**Free fatty acids annotated in human serum from breast cancer patients and healthy controls (reverse-phase LC-MS/MS, positive ion mode)**

Serum from women with breast cancer and from healthy volunteers was extracted with methyl tert-butyl ether and methanol and profiled by reverse-phase liquid chromatography with tandem mass spectrometry in positive ion mode. Annotation used LipidIN, a tool that searches a large in-silico lipid fragmentation library and filters candidates by retention-time behaviour within lipid classes. The names are reported for the cohort as a whole, with no amounts.

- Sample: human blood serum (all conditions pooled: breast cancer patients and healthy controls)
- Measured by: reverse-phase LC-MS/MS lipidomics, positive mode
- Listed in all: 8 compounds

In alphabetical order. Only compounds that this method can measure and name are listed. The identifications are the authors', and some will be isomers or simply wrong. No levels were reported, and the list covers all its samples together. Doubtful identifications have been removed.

- Arachidic acid
- Behenic acid
- Heptadecanoic acid
- Lauric acid
- Lignoceric acid
- Myristic acid
- Palmitic acid
- Stearic acid

All of the annotations are saturated free fatty acids with 12 to 24 carbons, including palmitic (16:0) and stearic (18:0) acids, the most abundant saturated fatty acids in serum. Free fatty acids ionize poorly as positive ions, so this list is not a full picture of what the positive-mode run detects.